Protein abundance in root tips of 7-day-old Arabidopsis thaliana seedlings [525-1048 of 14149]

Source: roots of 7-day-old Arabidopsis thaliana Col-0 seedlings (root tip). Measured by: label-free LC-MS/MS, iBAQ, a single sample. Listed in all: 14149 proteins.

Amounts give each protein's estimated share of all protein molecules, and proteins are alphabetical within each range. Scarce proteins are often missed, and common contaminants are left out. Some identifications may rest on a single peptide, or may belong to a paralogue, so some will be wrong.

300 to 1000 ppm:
  ACLA-3, ATP-citrate synthase alpha chain protein 3
  ACO2, 1-aminocyclopropane-1-carboxylate oxidase 2
  ACX4, Acyl-coenzyme A oxidase 4, peroxisomal
  ADNT1, Mitochondrial adenine nucleotide transporter ADNT1
  AGP30, Non-classical arabinogalactan protein 30
  ALDH10A8, Aminoaldehyde dehydrogenase ALDH10A8, chloroplastic
  ALDH2B4, Aldehyde dehydrogenase family 2 member B4, mitochondrial
  ALDH2C4, Aldehyde dehydrogenase family 2 member C4
  ALDH7B4, Aldehyde dehydrogenase family 7 member B4
  ARD3, Acireductone dioxygenase 3
  At1g10590, At1g10590/F20B24_1
  At1g14960, (thale cress) hypothetical protein
  At1g15270, Uncharacterized protein At1g15270
  At1g18070, T10F20.8 protein
  At1g20050, Probable 3-beta-hydroxysteroid-Delta(8),Delta(7)-isomerase
  At1g22410, Phospho-2-dehydro-3-deoxyheptonate aldolase
  At1g24360, 3-oxoacyl-[acyl-carrier-protein] reductase, chloroplastic
  AT1G29250
  At1g52360, Coatomer subunit beta'-2
  At1g52740, Probable histone H2A variant 3
  At1g60710, Probable aldo-keto reductase 4
  At1g62020, Coatomer subunit alpha-1
  At1g65270, ER membrane protein complex subunit 10
  At1g77710, Ubiquitin-fold modifier 1
  At2g04520, Eukaryotic translation initiation factor 4C
  At2g21250, NAD(P)-linked oxidoreductase superfamily protein
  At2g21870, Probable ATP synthase 24 kDa subunit, mitochondrial
  AT2G30200
  At2g32240, At2g32240/F22D22.1
  At2g40660, Nucleic acid-binding, OB-fold-like protein
  At3g05900, Uncharacterized protein
  At3g11710, Lysine--tRNA ligase, cytoplasmic
  At3g23600, Dienelactone hydrolase domain-containing protein
  AT3G44100
  At3g44190, FAD/NAD(P)-binding oxidoreductase family protein
  At3g44330, Nicalin
  At3g55410, 2-oxoglutarate dehydrogenase, E1 subunit-like protein
  At3g62360, Uncharacterized protein At3g62360
  At4g13180, Uncharacterized protein
  At4g15390, HSR201 like protein
  At4g19880, Uncharacterized protein At4g19880
  At4g22670, FAM10 family protein At4g22670
  At4g25900, glucose-6-phosphate 1-epimerase
  At4g29680, Alkaline-phosphatase-like family protein
  At4g30220, Probable small nuclear ribonucleoprotein F
  At4g38220, N-acyl-aliphatic-L-amino acid amidohydrolase
  At5g07030, Peptidase A1 domain-containing protein
  AT5G08060
  At5g10160, 3-hydroxyacyl-[acyl-carrier-protein] dehydratase
  At5g12940, Leucine-rich repeat-containing N-terminal plant-type domain-containing protein
  At5g26710, Glutamate--tRNA ligase, cytoplasmic
  At5g44380, Berberine bridge enzyme-like 24
  AT5G46890
  At5g55070, Dihydrolipoyllysine-residue succinyltransferase component of 2-oxoglutarate dehydrogenase complex 1, mitochondrial
  atpB, ATP synthase subunit beta, chloroplastic
  AVP1, Pyrophosphate-energized vacuolar membrane proton pump 1
  BCA4, Beta carbonic anhydrase 4
  CAC2, Biotin carboxylase, chloroplastic
  CAC3, Acetyl-coenzyme A carboxylase carboxyl transferase subunit alpha, chloroplastic
  CARA, Carbamoyl phosphate synthase small chain, chloroplastic
  CBF5, H/ACA ribonucleoprotein complex subunit 4
  CGR2, Probable pectin methylesterase CGR2
  CHI1, Chalcone--flavanone isomerase 1
  CHI3, Probable chalcone--flavanone isomerase 3
  CIB22, NADH dehydrogenase [ubiquinone] 1 beta subcomplex subunit 9
  CLPC1, Chaperone protein ClpC1, chloroplastic
  CML13, Probable calcium-binding protein CML13
  COR47, Dehydrin COR47
  COX2, Cytochrome c oxidase subunit 2
  COX5B-1, Cytochrome c oxidase subunit 5b-1, mitochondrial
  COX5B-2, Cytochrome c oxidase subunit 5b-2, mitochondrial
  CSE, Caffeoylshikimate esterase
  CYC1-1, Cytochrome c1 1, heme protein, mitochondrial
  CYP19-4, Peptidyl-prolyl cis-trans isomerase CYP19-4
  CYSC1, Bifunctional L-3-cyanoalanine synthase/cysteine synthase C1, mitochondrial
  CYTC-1, Cytochrome c-1
  DAP, LL-diaminopimelate aminotransferase, chloroplastic
  DGR2, Protein DUF642 L-GALACTONO-1,4-LACTONE-RESPONSIVE GENE 2
  DHAD, Dihydroxy-acid dehydratase, chloroplastic
  DHAR1, Glutathione S-transferase DHAR1, mitochondrial
  DHS1, Phospho-2-dehydro-3-deoxyheptonate aldolase 1, chloroplastic
  DIR13, Dirigent protein 13
  DIR14, Dirigent protein 14
  DIR9, Dirigent protein 9
  DRP1A, Phragmoplastin DRP1A
  E1 ALPHA, Pyruvate dehydrogenase E1 component subunit alpha-1, mitochondrial
  EIF6-2, Eukaryotic translation initiation factor 6-2
  EMB1144, Chorismate synthase, chloroplastic
  ERD10, Dehydrin ERD10
  FKBP15-2, Peptidyl-prolyl cis-trans isomerase FKBP15-2
  FOLD2, Bifunctional protein FolD 2
  FUM1, Fumarate hydratase 1, mitochondrial
  GLN1-1, Glutamine synthetase cytosolic isozyme 1-1
  GLY3, Persulfide dioxygenase ETHE1 homolog, mitochondrial
  GLYR1, Glyoxylate/succinic semialdehyde reductase 1
  GRF10, 14-3-3-like protein GF14 epsilon
  GSTF2, Glutathione S-transferase F2
  GSTU24, Glutathione S-transferase U24
  HACL, 2-hydroxyacyl-CoA lyase
  HOL1, Thiocyanate methyltransferase 1
  HOP2, Hsp70-Hsp90 organizing protein 2
  HSP70-3, Heat shock 70 kDa protein 3
  HSP70-6, Heat shock 70 kDa protein 6, chloroplastic
  HSP90-5, Heat shock protein 90-5, chloroplastic
  HXK1, Hexokinase-1
  IMDH1, 3-isopropylmalate dehydrogenase 1, chloroplastic
  IMPA1, Importin subunit alpha-1
  IMPA2, Importin subunit alpha-2
  JAL10, Jacalin-related lectin 10
  KAB1, Probable voltage-gated potassium channel subunit beta
  LRX3, Leucine-rich repeat extensin-like protein 3
  LYSA2, Diaminopimelate decarboxylase 2, chloroplastic
  MFP2, Peroxisomal fatty acid beta-oxidation multifunctional protein MFP2
  MRSA2, Peptide methionine sulfoxide reductase A2
  MTHFR2, Methylenetetrahydrofolate reductase (NADH) 2
  NAD7, NADH dehydrogenase [ubiquinone] iron-sulfur protein 2
  NAD9, NADH dehydrogenase [ubiquinone] iron-sulfur protein 3
  NAP1;1, Nucleosome assembly protein 1;1
  NMT1, Phosphoethanolamine N-methyltransferase 1
  NRP1, NAP1-related protein 1
  OEP163, Outer envelope pore protein 16-3, chloroplastic/mitochondrial
  P4H2, Prolyl 4-hydroxylase 2
  P4H5, Prolyl 4-hydroxylase 5
  PAA2, Proteasome subunit alpha type-6-B
  PAB4, Polyadenylate-binding protein 4
  PAC1, Proteasome subunit alpha type-4-A
  PAL2, Phenylalanine ammonia-lyase 2
  PATL4, Patellin-4
  PBC1, Proteasome subunit beta type-3-A
  PBD2, Proteasome subunit beta type-2-B
  PBE1, Proteasome subunit beta type-5-A
  PDIL1-2, Protein disulfide isomerase-like 1-2
  PDIL2-3, Protein disulfide-isomerase 2-3
  PGK1, Phosphoglycerate kinase 1, chloroplastic
  PIN1, Peptidyl-prolyl cis-trans isomerase Pin1
  PIP2-1, Aquaporin PIP2-1
  PIP2-4, Probable aquaporin PIP2-4
  PME18, Pectinesterase/pectinesterase inhibitor 18
  PMM, Phosphomannomutase
  PP2A4, Serine/threonine-protein phosphatase PP2A-4 catalytic subunit
  PPA2, Soluble inorganic pyrophosphatase 2
  PPA6, Soluble inorganic pyrophosphatase 6, chloroplastic
  PPC3, Phosphoenolpyruvate carboxylase 3
  PPC3-1.2, Probable protein phosphatase 2C 20
  PRS4, Ribose-phosphate pyrophosphokinase 4
  RABH1B, Ras-related protein RABH1b
  RANBP1A, Ran-binding protein 1 homolog a
  RBG3, Glycine-rich RNA-binding protein 3, mitochondrial
  RBG4, Glycine-rich RNA-binding protein 4, mitochondrial
  RBG8, Glycine-rich RNA-binding protein 8
  RBP45C, Polyadenylate-binding protein RBP45C
  RD19A, Cysteine protease RD19A
  RHM2, Trifunctional UDP-glucose 4,6-dehydratase/UDP-4-keto-6-deoxy-D-glucose 3,5-epimerase/UDP-4-keto-L-rhamnose-reductase RHM2
  RIDA, Reactive Intermediate Deaminase A, chloroplastic
  RPL10AA, Large ribosomal subunit protein uL1z
  RPL13D, Large ribosomal subunit protein eL13x
  RPL24B, Large ribosomal subunit protein eL24y
  RPL35B, Large ribosomal subunit protein uL29y
  RPL37C, Large ribosomal subunit protein eL37x
  RPN12A, 26S proteasome non-ATPase regulatory subunit 8 homolog A
  RPN1A, 26S proteasome non-ATPase regulatory subunit 2 homolog A
  RPN2A, 26S proteasome non-ATPase regulatory subunit 1 homolog A
  RPN8A, 26S proteasome non-ATPase regulatory subunit 7 homolog A
  RPP2B, Large ribosomal subunit protein P2y
  RPP3A, Large ribosomal subunit protein P3z
  RPS12C, Small ribosomal subunit protein eS12y
  RPS19C, Small ribosomal subunit protein eS19x
  RPS3A, Small ribosomal subunit protein uS3z
  RPT2A, 26S proteasome regulatory subunit 4 homolog A
  RPT4A, 26S proteasome regulatory subunit 10B homolog A
  RTNLB2, Reticulon-like protein B2
  SAHH2, Adenosylhomocysteinase 2
  SDF2, Stromal cell-derived factor 2-like protein
  SDH5, Succinate dehydrogenase subunit 5, mitochondrial
  SDR4, Short-chain dehydrogenase reductase 4
  SEC13B, Protein transport protein SEC13 homolog B
  sks4
  SMT1, Cycloartenol-C-24-methyltransferase
  SMT2, 24-methylenesterol C-methyltransferase 2
  SR34, Serine/arginine-rich-splicing factor SR34
  SSL12, Protein STRICTOSIDINE SYNTHASE-LIKE 12
  SSU1, 3-isopropylmalate dehydratase small subunit 1
  SSU3, 3-isopropylmalate dehydratase small subunit 3
  SUMO1, Small ubiquitin-related modifier 1
  SYNC1, Asparagine--tRNA ligase, cytoplasmic 1
  TGG4, Myrosinase 4
  THRRS, Threonine--tRNA ligase, mitochondrial 1
  TIF3A1, Eukaryotic translation initiation factor 3 subunit A
  TIF3B1, Eukaryotic translation initiation factor 3 subunit B
  TIF3C1, Eukaryotic translation initiation factor 3 subunit C
  TIF3E1, Eukaryotic translation initiation factor 3 subunit E
  TMN12, Transmembrane 9 superfamily member 12
  TOM40-1, Mitochondrial import receptor subunit TOM40-1
  TPP2, Tripeptidyl-peptidase 2
  TRX5, Thioredoxin H5
  TSA1, Tryptophan synthase alpha chain, chloroplastic
  TSN2, Ribonuclease TUDOR 2
  UBA1, Ubiquitin-activating enzyme E1 1
  UBC36, Ubiquitin-conjugating enzyme E2 36
  UCRQ-2, Cytochrome b-c1 complex subunit 8-2, mitochondrial
  UEV1C, Ubiquitin-conjugating enzyme E2 variant 1C
  UGT73B4, UDP-glycosyltransferase 73B4
  VHA-a3, V-type proton ATPase subunit a3
  XTH19, Xyloglucan endotransglucosylase/hydrolase protein 19

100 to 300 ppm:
  ABCE2, ABC transporter E family member 2
  ABCF1, ABC transporter F family member 1
  ABCI20, ABC transporter I family member 20
  ABCI21, ABC transporter I family member 21
  accD, Acetyl-coenzyme A carboxylase carboxyl transferase subunit beta, chloroplastic
  ACX1, Peroxisomal acyl-coenzyme A oxidase 1
  ACX3, Acyl-coenzyme A oxidase 3, peroxisomal
  ADF2, Actin-depolymerizing factor 2
  AGM2, Arabinogalactan O-methyltransferase 2
  AHA2, ATPase 2, plasma membrane-type
  AIP1-2, Actin-interacting protein 1-2
  ALAAT1, Alanine aminotransferase 1, mitochondrial
  ALATS, Alanine--tRNA ligase
  ALDH10A9, Aminoaldehyde dehydrogenase ALDH10A9, peroxisomal
  ALDH12A1, Delta-1-pyrroline-5-carboxylate dehydrogenase 12A1, mitochondrial
  ALDH3H1, Aldehyde dehydrogenase family 3 member H1
  ALDH6B2, Methylmalonate-semialdehyde dehydrogenase [acylating], mitochondrial
  ALEU, Thiol protease aleurain
  ALS, Acetolactate synthase, chloroplastic
  ALY2, THO complex subunit 4B
  APM1, Aminopeptidase M1
  APP1, Aminopeptidase P1
  APS1, ATP sulfurylase 1, chloroplastic
  ARP2, Large ribosomal subunit protein uL3y
  At1g06550, 3-hydroxyisobutyryl-CoA hydrolase-like protein 5
  At1g08530, Chitinase-like protein
  At1g09620, Leucine--tRNA ligase, cytoplasmic
  At1g16350, Inosine-5'-monophosphate dehydrogenase 2
  At1g23440, (thale cress) hypothetical protein
  At1g24050, At1g24050/T23E23_11
  At1g28680, (thale cress) hypothetical protein
  At1g29880, Glycine--tRNA ligase, mitochondrial 1
  At1g41830, AT1G41830 protein
  At1g42960, Inner membrane localized protein
  At1g54690, Probable histone H2AXb
  At1g56190, Phosphoglycerate kinase 2, chloroplastic
  At1g63660, GMP synthase [glutamine-hydrolyzing]
  At1g77330, 1-aminocyclopropane-1-carboxylate oxidase 5
  At2g03510, Expressed protein
  At2g22230, 3-hydroxyacyl-[acyl-carrier-protein] dehydratase
  At2g26230, Uricase
  At2g27730, Uncharacterized protein At2g27730, mitochondrial
  At2g28790, Pathogenesis-related thaumatin superfamily protein
  At2g30620, Histone H1.2
  At2g32520, Alpha/beta-Hydrolases superfamily protein
  At2g33210, Chaperonin CPN60-like 1, mitochondrial
  At2g34250, AT2G34250 protein
  At2g35605, (thale cress) hypothetical protein
  At2g40290, Eukaryotic translation initiation factor 2 subunit alpha homolog
  At2g45300, 3-phosphoshikimate 1-carboxyvinyltransferase, chloroplastic
  At2g46140, Desiccation-related protein At2g46140
  At3g02200, Eukaryotic translation initiation factor 3 subunit M
  At3g03100, Probable NADH dehydrogenase [ubiquinone] 1 alpha subcomplex subunit 12
  At3g03920, Putative H/ACA ribonucleoprotein complex subunit 1-like protein 1
  At3g07320, glucan endo-1,3-beta-D-glucosidase
  At3g07680, Transmembrane emp24 domain-containing protein p24beta2
  AT3G07720
  At3g11780, MD-2-related lipid recognition domain-containing protein / ML domain-containing protein
  At3g13860, Chaperonin CPN60-like 2, mitochondrial
  At3g14220, GDSL esterase/lipase At3g14220
  At3g22850, (thale cress) hypothetical protein
  At3g46280, Uncharacterized protein At3g46280
  At3g54400, Peptidase A1 domain-containing protein
  At3g56130, Lipoyl-binding domain-containing protein
  At3g57890, TBCC domain-containing protein 1
  At3g60450, Phosphoglycerate mutase family protein
  At3g62530, Uncharacterized protein At3g62530
  At4g10320, Isoleucine--tRNA ligase, cytoplasmic
  At4g13780, Methionine--tRNA ligase, cytoplasmic
  At4g18030, Probable methyltransferase PMT14
  At4g21580, Enoyl reductase (ER) domain-containing protein
  At4g23620, Ribosomal protein L25/Gln-tRNA synthetase, anti-codon-binding domain-containing protein
  At4g23895, AT4G23895 protein
  At4g29480, (thale cress) hypothetical protein
  At4g29690, At4g29690
  At4g33360, Uncharacterized protein At4g33360
  At5g02050, At5g02050
  At5g08180, H/ACA ribonucleoprotein complex subunit 2-like protein
  At5g09550, Guanosine nucleotide diphosphate dissociation inhibitor At5g09550
  At5g11560, ER membrane protein complex subunit 1
  At5g11770, NADH dehydrogenase [ubiquinone] iron-sulfur protein 7, mitochondrial
  At5g15320, ATP synthase E chain
  At5g23535, (thale cress) hypothetical protein
  AT5G25757
  At5g36230, ARM repeat superfamily protein
  AT5G41970
  AT5G43960
  At5g44320, Eukaryotic translation initiation factor 3 subunit D
  At5g46900, (thale cress) hypothetical protein
  At5g51830, Probable fructokinase-7
  AT5G54760
  AT5G59613
  AT5G60160
  At5g63680, Pyruvate kinase
  BAG7, BAG family molecular chaperone regulator 7
  BAS1, 2-Cys peroxiredoxin BAS1, chloroplastic
  CAD5, Cinnamyl alcohol dehydrogenase 5
  CAM6, Calmodulin-6
  CAP1, Cyclase-associated protein 1
  CARB, Carbamoyl phosphate synthase arginine-specific large chain, chloroplastic
  CATHB3, Cathepsin B-like protease 3
  CCaP3, Cytosolic calcium-binding protein 3
  CDA1, Cytidine deaminase 1
  CGS1, Cystathionine gamma-synthase 1, chloroplastic
  CINV1, Alkaline/neutral invertase CINV1
  CLC2, Clathrin light chain 2
  CML27, Probable calcium-binding protein CML27
  CPN60B3, Chaperonin 60 subunit beta 3, chloroplastic
  CSD2, Superoxide dismutase [Cu-Zn] 2, chloroplastic
  CSD3, Superoxide dismutase [Cu-Zn] 3
  CSP2, Cold shock protein 2
  CSP4, Cold shock domain-containing protein 4
  CYOP, Probable cytosolic oligopeptidase A
  CYP18-2, Peptidyl-prolyl cis-trans isomerase CYP18-2
  CYP83B1, Cytochrome P450 83B1
  CYP98A3, Cytochrome P450 98A3
  CYT1, Mannose-1-phosphate guanylyltransferase 1
  CYTB5-B, Cytochrome b5 isoform B
  DAPF, Diaminopimelate epimerase, chloroplastic
  DGR1, Protein DUF642 L-GALACTONO-1,4-LACTONE-RESPONSIVE GENE 1
  DRP1C, Phragmoplastin DRP1C
  DRP2B, Dynamin-2B
  DRT101, Phosphoacetylglucosamine mutase
  DSK2B, Ubiquitin domain-containing protein DSK2b
  DUT, Deoxyuridine 5'-triphosphate nucleotidohydrolase
  ECA1, Calcium-transporting ATPase 1, endoplasmic reticulum-type
  EIF4A3, Eukaryotic initiation factor 4A-III homolog
  ELF5A-3, Eukaryotic translation initiation factor 5A-3
  EMB1027, Arginine--tRNA ligase, chloroplastic/mitochondrial
  emb2734
  EMB3003, Dihydrolipoyllysine-residue acetyltransferase component 5 of pyruvate dehydrogenase complex, chloroplastic
  ENODL14, Early nodulin-like protein 14
  ENODL15, Early nodulin-like protein 15
  ENODL17, Early nodulin-like protein 17
  ERDJ3B, DnaJ protein ERDJ3B
  ERF1-2, Eukaryotic peptide chain release factor subunit 1-2
  EXL4, Protein EXORDIUM-like 4
  FBA4, Fructose-bisphosphate aldolase 4, cytosolic
  FER3, Ferritin-3, chloroplastic
  FLA9, Fasciclin-like arabinogalactan protein 9
  FMT, Clustered mitochondria protein
  FRO1, NADH dehydrogenase [ubiquinone] iron-sulfur protein 4, mitochondrial
  FUM2, Fumarate hydratase 2
  G6PD2, Glucose-6-phosphate 1-dehydrogenase 2, chloroplastic
  GAD2, Glutamate decarboxylase 2
  GAL1, Galactokinase
  GAMMACA1, Gamma carbonic anhydrase 1, mitochondrial
  GDH1, Glutamate dehydrogenase 1
  GDPDL3, Glycerophosphodiester phosphodiesterase GDPDL3
  GGP1, Gamma-glutamyl peptidase 1
  GLDP2, Glycine dehydrogenase (decarboxylating) 2, mitochondrial
  GLPK, Glycerol kinase
  GRF2, 14-3-3-like protein GF14 omega
  GRF3, 14-3-3-like protein GF14 psi
  GRF7, 14-3-3-like protein GF14 nu
  GSTU13, Glutathione S-transferase U13
  GSTU20, Glutathione S-transferase U20
  GSTU22, Glutathione S-transferase U22
  GSTU8, Glutathione S-transferase U8
  HDT1, Histone deacetylase HDT1
  HDT3, Histone deacetylase HDT3
  HDT4, Histone deacetylase HDT4
  HOP1, Hsp70-Hsp90 organizing protein 1
  HSP70-17, Heat shock 70 kDa protein 17
  HSP90-6, Heat shock protein 90-6, mitochondrial
  IBI1, Aspartate--tRNA ligase 2, cytoplasmic
  IGMT5, Indole glucosinolate O-methyltransferase 5
  JAL22, Jacalin-related lectin 22
  JAL32, Jacalin-related lectin 32
  KAT5, 3-ketoacyl-CoA thiolase 5, peroxisomal
  KCR1, Very-long-chain 3-oxoacyl-CoA reductase 1
  LA1, La protein 1
  LEA14, Probable desiccation-related protein LEA14
  LPD2, Dihydrolipoyl dehydrogenase 2, chloroplastic
  LRX4, Leucine-rich repeat extensin-like protein 4
  LSM2, Sm-like protein LSM2
  LTA3, Dihydrolipoyllysine-residue acetyltransferase component 1 of pyruvate dehydrogenase complex, mitochondrial
  MDAR3, Monodehydroascorbate reductase 3
  MDAR5, Monodehydroascorbate reductase, chloroplastic/mitochondrial
  Mge2, GrpE protein homolog 2, mitochondrial
  MLP28, MLP-like protein 28
  MPA1, Puromycin-sensitive aminopeptidase
  MPC1, Mitochondrial pyruvate carrier 1
  MPC4, Mitochondrial pyruvate carrier 4
  MS2, 5-methyltetrahydropteroyltriglutamate--homocysteine methyltransferase 2
  MSBP1, Membrane steroid-binding protein 1
  MSRB9, Peptide methionine sulfoxide reductase B9
  MT-CYB, Cytochrome b
  NAA15, N-terminal acetyltransferase A complex auxiliary subunit NAA15
  NAD-ME2, NAD-dependent malic enzyme 2, mitochondrial
  NAP1;2, Nucleosome assembly protein 1;2
  NDB2, External alternative NAD(P)H-ubiquinone oxidoreductase B2, mitochondrial
  NIFS1, Cysteine desulfurase, mitochondrial
  NIT3, Nitrilase 3
  NOP5-1, Probable nucleolar protein 5-1
  NSF, Vesicle-fusing ATPase
  NTF2A, Nuclear transport factor 2A
  NUP62, Nuclear pore complex protein NUP62
  OASB, Cysteine synthase, chloroplastic/chromoplastic
  OASC, Cysteine synthase, mitochondrial
  OST1A, Dolichyl-diphosphooligosaccharide--protein glycosyltransferase subunit 1A
  OST1B, Dolichyl-diphosphooligosaccharide--protein glycosyltransferase subunit 1B
  OST3B, Probable dolichyl-diphosphooligosaccharide--protein glycosyltransferase subunit 3B
  OTC, Ornithine transcarbamylase, chloroplastic
  P4H4, Probable prolyl 4-hydroxylase 4
  PAA1, Proteasome subunit alpha type-6-A
  PAE7, Pectin acetylesterase 7
  PATL1, Patellin-1
  PATL3, Patellin-3
  PBB1, Proteasome subunit beta type-7-A
  PDH-E1 BETA, Pyruvate dehydrogenase E1 component subunit beta-2, chloroplastic
  PDX13, Pyridoxal 5'-phosphate synthase subunit PDX1.3
  PER23, Peroxidase 23
  PER30, Peroxidase 30
  PER34, Peroxidase 34
  PER37, Peroxidase 37
  PER42, Peroxidase 42
  PER64, Peroxidase 64
  PGD1, 6-phosphogluconate dehydrogenase, decarboxylating 1, chloroplastic
  PGI1, Glucose-6-phosphate isomerase 1, chloroplastic
  PGIP1, Polygalacturonase inhibitor 1
  PHB1, Prohibitin-1, mitochondrial
  PHB6, Prohibitin-6, mitochondrial
  PIP1-1, Aquaporin PIP1-1
  PIP1-5, Probable aquaporin PIP1-5
  PIRL9, Plant intracellular Ras-group-related LRR protein 9
  PKP1, Plastidial pyruvate kinase 1, chloroplastic
  PLP1, Patatin-like protein 1
  PME3, Pectinesterase/pectinesterase inhibitor 3
  PNSL5, Photosynthetic NDH subunit of lumenal location 5, chloroplastic
  PPC2, Phosphoenolpyruvate carboxylase 2
  PRP19B, Pre-mRNA-processing factor 19 homolog 2
  PSL5, Probable glucan 1,3-alpha-glucosidase
  PUMP1, Mitochondrial uncoupling protein 1
  PURA, Adenylosuccinate synthetase, chloroplastic
  PYD3, Beta-ureidopropionase
  PYR1, Abscisic acid receptor PYR1
  PYR4, Dihydroorotase, mitochondrial
  QCR7-1, Cytochrome b-c1 complex subunit 7-1, mitochondrial
  RABA1C, Ras-related protein RABA1c
  RABB1C, Ras-related protein RABB1c
  RABE1C, Ras-related protein RABE1c
  RABG3F, Ras-related protein RABG3f
  RACK1B, Small ribosomal subunit protein RACK1y
  RAD23D, Ubiquitin receptor RAD23d
  RANGAP1, RAN GTPase-activating protein 1
  RGGB, RGG repeats nuclear RNA binding protein B
  RGP4, Probable UDP-arabinopyranose mutase 4
  RGP5, Probable UDP-arabinopyranose mutase 5
  RH11, DEAD-box ATP-dependent RNA helicase 11
  RH38, DEAD-box ATP-dependent RNA helicase 38
  RHD3, Protein ROOT HAIR DEFECTIVE 3
  RICE1, Protein RISC-INTERACTING CLEARING 3'-5' EXORIBONUCLEASE 1
  RPL18AC, Large ribosomal subunit protein eL20x
  RPL18B, Large ribosomal subunit protein eL18y
  RPL5B, Large ribosomal subunit protein uL18y
  RPN10, 26S proteasome non-ATPase regulatory subunit 4 homolog
  RPN3A, 26S proteasome non-ATPase regulatory subunit 3 homolog A
  RPN7, 26S proteasome non-ATPase regulatory subunit 6 homolog
  RPP1B, Large ribosomal subunit protein P1z
  RPS19, Small ribosomal subunit protein uS19m
  RPS21C, Small ribosomal subunit protein eS21y
  RPS26C, Small ribosomal subunit protein eS26x
  RPT5A, 26S proteasome regulatory subunit 6A homolog A
  RSZ22, Serine/arginine-rich splicing factor RSZ22
  RTNLB1, Reticulon-like protein B1
  RTNLB3, Reticulon-like protein B3
  SAL1, 3'(2'),5'-bisphosphate nucleotidase 1
  SAR1B, Small COPII coat GTPase SAR1B
  SBP1, Selenium-binding protein 1
  SBT1.4, Subtilisin-like protease SBT1.4
  SDRA, Short-chain dehydrogenase/reductase SDRA
  SFGH, S-formylglutathione hydrolase
  SGT1B, Protein SGT1 homolog B
  SHM1, Serine hydroxymethyltransferase 1, mitochondrial
  SHM2, Serine hydroxymethyltransferase 2, mitochondrial
  SHM3, Serine hydroxymethyltransferase 3, chloroplastic
  sks15
  SMD3B, Small nuclear ribonucleoprotein SmD3b
  SMT3, 24-methylenesterol C-methyltransferase 3
  SOT16, Cytosolic sulfotransferase 16
  SPDSYN2, Spermidine synthase 2
  SRPP, Protein SEED AND ROOT HAIR PROTECTIVE PROTEIN
  SSL8, Protein STRICTOSIDINE SYNTHASE-LIKE 8
  SSL9, Protein STRICTOSIDINE SYNTHASE-LIKE 9
  STR1, Thiosulfate/3-mercaptopyruvate sulfurtransferase 1, mitochondrial
  STR16, Thiosulfate sulfurtransferase 16, chloroplastic
  SYT1, Synaptotagmin-1
  THFS, Formate--tetrahydrofolate ligase
  TIF3H1, Eukaryotic translation initiation factor 3 subunit H
  TIL, Temperature-induced lipocalin-1
  TIP2-2, Probable aquaporin TIP2-2
  TMN1, Transmembrane 9 superfamily member 1
  TMN3, Transmembrane 9 superfamily member 3
  TOM20-2, Mitochondrial import receptor subunit TOM20-2
  TRX2, Thioredoxin H2
  TUBB1, Tubulin beta-1 chain
  TUBB5, Tubulin beta-5 chain
  TUFA, Elongation factor Tu, chloroplastic
  TWN2, Valine--tRNA ligase, mitochondrial 1
  UBC2, Ubiquitin-conjugating enzyme E2 2
  UBC30, Ubiquitin-conjugating enzyme E2 30
  UBP1C, Oligouridylate-binding protein 1C
  UBP6, Ubiquitin carboxyl-terminal hydrolase 6
  UCH3, Ubiquitin carboxyl-terminal hydrolase 3
  UGD3, UDP-glucose 6-dehydrogenase 3
  UGD4, UDP-glucose 6-dehydrogenase 4
  UGE4, UDP-glucose 4-epimerase 4
  UGP2, UTP--glucose-1-phosphate uridylyltransferase 2
  UGT74F2, UDP-glycosyltransferase 74F2
  VDAC4, Mitochondrial outer membrane protein porin 4
  VEP1, 3-oxo-Delta(4,5)-steroid 5-beta-reductase
  VHA-D, V-type proton ATPase subunit D
  VHA-d2, V-type proton ATPase subunit d2
  VHA-G1, V-type proton ATPase subunit G1
  VHA-H, V-type proton ATPase subunit H
  XERO2, Dehydrin Xero 2
  XTH4, Xyloglucan endotransglucosylase/hydrolase protein 4
  XYL1, Alpha-xylosidase 1
  Y14, RNA-binding protein Y14